Annotated small molecules in unspiked pooled human serum by positive-mode reverse-phase LC-HRMS

Aliquots of a homogenised blood-bank serum pool were left unspiked. They were extracted with cold methanol to precipitate proteins. The extracts were run on reverse-phase UPLC coupled to a QTOF mass spectrometer in positive ion mode. Compounds were pre-annotated by a suspect-screening workflow that combines accurate mass, predicted or measured retention time and isotope pattern.

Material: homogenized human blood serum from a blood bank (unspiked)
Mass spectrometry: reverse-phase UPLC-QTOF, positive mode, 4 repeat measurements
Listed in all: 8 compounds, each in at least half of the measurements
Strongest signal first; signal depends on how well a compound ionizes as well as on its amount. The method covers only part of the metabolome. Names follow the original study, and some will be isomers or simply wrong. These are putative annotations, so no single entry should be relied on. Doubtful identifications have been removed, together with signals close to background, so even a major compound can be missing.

rank	compound
1	Tryptophan
2	Arachidonic acid
3	Paraxanthine
4	Piperine
5	Caffeine
6	Cortisol
7	Docosahexaenoic acid
8	Cortisone

The list combines endogenous molecules with dietary markers. The endogenous ones include tryptophan, arachidonic acid, docosahexaenoic acid, and the glucocorticoid pair cortisol and cortisone. The dietary ones are caffeine and its metabolite paraxanthine, plus piperine, the pungent alkaloid of black pepper. Piperine, arachidonic acid, cortisol and cortisone were also among the compounds spiked into other aliquots of the same pool, so carryover from those samples cannot be fully excluded. The four replicates are repeat analyses of this single homogenised material, not separate individuals.